# Escherichia coli BW25113 metabolites on succinate versus glucose as sole carbon source

E. coli K-12 strain BW25113 was grown in shake flasks in M9 minimal medium with either succinate or glucose as the only carbon source, and cells were harvested in exponential growth. Succinate enters metabolism through the tricarboxylic acid cycle, so cells must make sugars by gluconeogenesis rather than glycolysis. Primary metabolites were quantified by targeted LC-MS/MS against a uniformly 13C-labelled E. coli extract used as internal standard.

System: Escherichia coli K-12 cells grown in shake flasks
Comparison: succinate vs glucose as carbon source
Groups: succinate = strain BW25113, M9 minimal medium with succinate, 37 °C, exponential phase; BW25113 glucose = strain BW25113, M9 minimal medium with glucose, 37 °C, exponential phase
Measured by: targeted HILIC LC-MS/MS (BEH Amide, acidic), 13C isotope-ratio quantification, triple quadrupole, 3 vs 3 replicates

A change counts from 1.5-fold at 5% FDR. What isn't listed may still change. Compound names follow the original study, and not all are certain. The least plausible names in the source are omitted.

Of 67 compounds tested, 14 were higher and 9 lower in “succinate” than in “BW25113 glucose”.

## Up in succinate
metabolite,fold,same_direction_in,q
O-Succinylhomoserine,20-fold,3/3,1e-05
Phosphoenolpyruvic acid,9.6-fold,3/3,1e-05
Succinyl-CoA,8.6-fold,3/3,4e-05
Coenzyme A,8.1-fold,3/3,1e-05
N2-Succinylarginine,7.8-fold,3/3,1e-05
GABA,4.4-fold,3/3,0.0002
Argininosuccinic acid,3.7-fold,3/3,2e-05
cAMP,2.9-fold,3/3,0.0002
AICAR,2.7-fold,3/3,0.01
Citrulline,2.4-fold,3/3,0.0002
Nicotinic acid mononucleotide,2.3-fold,3/3,0.001
Isopropylmaleic acid,1.7-fold,3/3,0.04
N-Acetylornithine,1.6-fold,3/3,0.005
Guanosine,1.5-fold,3/3,0.03

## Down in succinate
name,fold,same_direction_in,q
6-Phosphogluconic acid,4.2-fold,3/3,0.003
5-Carboxyamino-1-(5-phospho-D-ribosyl)imidazole,3.5-fold,3/3,0.01
Acetyl-CoA,3-fold,3/3,0.001
Acetylphosphate,2.2-fold,3/3,0.008
Glucose,1.8-fold,3/3,0.003
5-Amino-6-(5'-phosphoribosylamino)uracil,1.7-fold,3/3,0.02
IMP,1.7-fold,3/3,0.008
UMP,1.6-fold,3/3,0.02
5-Methyltetrahydrofolic acid,1.5-fold,3/3,0.007

Succinylated metabolites rise on succinate: O-succinylhomoserine (19.6x), succinyl-CoA (8.6x) and N2-succinylarginine (7.8x), consistent with a larger succinyl-CoA pool donating the succinyl group to these reactions. Phosphoenolpyruvate is up 9.6x and 6-phosphogluconate down 4.2x, in line with gluconeogenic rather than glycolytic flux. cAMP is 2.9x higher, as expected when glucose is not available.